PE O-18:0_20:3

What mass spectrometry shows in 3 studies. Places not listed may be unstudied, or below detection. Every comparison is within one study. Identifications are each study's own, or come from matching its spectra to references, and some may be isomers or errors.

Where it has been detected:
blood serum (Homo sapiens) | 1 study
colorectal tumor (Homo sapiens) | 1 study
breast cancer cell lines (Homo sapiens) | 1 study